**Plasma glycerophospholipids in male C57BL/6J mice fed 1200 mg/kg dietary ε-polylysine versus a control diet**

This comparison uses the highest dose in the study. Weanling male C57BL/6J mice ate AIN-76A chow supplemented with 1200 mg/kg ε-polylysine or unsupplemented chow for about ten weeks before plasma was collected for reverse-phase LC-MS. ε-Polylysine is a membrane-active antibacterial polymer of lysine, approved as a food additive, that alters the composition of the gut microbiota.

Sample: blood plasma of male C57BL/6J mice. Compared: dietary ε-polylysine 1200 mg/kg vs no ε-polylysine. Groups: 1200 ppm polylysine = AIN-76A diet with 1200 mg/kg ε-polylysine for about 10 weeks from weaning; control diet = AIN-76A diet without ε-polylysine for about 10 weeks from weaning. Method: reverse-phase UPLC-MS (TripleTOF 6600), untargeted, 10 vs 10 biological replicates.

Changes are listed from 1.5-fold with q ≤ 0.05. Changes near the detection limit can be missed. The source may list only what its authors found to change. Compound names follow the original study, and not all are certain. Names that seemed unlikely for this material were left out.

Of 19 compounds compared, none was higher and 5 lower in “1200 ppm polylysine” than in “control diet”.

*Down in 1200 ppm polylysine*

| Metabolite | Fold |
| --- | --- |
| PC 14:0_18:1 | 2.5× |
| LPC O-18:1 | 1.7× |
| LPC 22:4 | 1.7× |
| LPC 17:0 | 1.6× |
| LPC 20:3 | 1.6× |

PC 14:0_18:1 and several lysophosphatidylcholines all decreased: LPC O-18:1, LPC 22:4, LPC 17:0 and LPC 20:3. Two mice on this dose showed a much stronger shift than the rest of their group.